## Negative-mode metabolites in caecal contents of unstressed male rats

Caecal contents were taken from male rats that served as unstressed controls in a four-week chronic restraint stress study and were profiled by untargeted LC-MS in negative ion mode. The caecum is the main site of microbial fermentation in rats, so its contents mix host secretions, diet residues and bacterial products.

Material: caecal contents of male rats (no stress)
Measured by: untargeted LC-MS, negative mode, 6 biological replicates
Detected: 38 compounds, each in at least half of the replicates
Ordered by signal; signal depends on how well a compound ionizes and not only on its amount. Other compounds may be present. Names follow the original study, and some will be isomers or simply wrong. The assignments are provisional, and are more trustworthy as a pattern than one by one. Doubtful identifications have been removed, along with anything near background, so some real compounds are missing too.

Deoxycholic acid
Cholic acid
Linoleic acid
LPE 18:1
Tyrosine
Xanthine
Leucine
Sebacic acid
Phenylalanine
Azelaic acid
LPC 16:0
Pantothenic acid
Docosahexaenoic acid
Val-Ile
Linolenic acid
Tryptophan
Citrulline
Taurine
Glutamic acid
Dodecanedioic acid
Deoxyinosine
Leu-Ile
Hyp-Pro
Val-Val
LPC 18:1
N-Acetylneuraminic acid
Ile-Pro
Gly-Leu
Guanosine
Enterodiol
Thr-Ile
Xanthosine
Leu-Thr
Deoxyuridine
Gly-Phe
Uracil
N-Acetylglutamic acid
Glutamine

Deoxycholic acid, a secondary bile acid made by gut bacteria from cholic acid, ranks above its primary precursor, cholic acid, and the two lead the list. Free fatty acids, aromatic and branched-chain amino acids and many short dipeptides follow, consistent with digestion and microbial breakdown of dietary protein and lipid.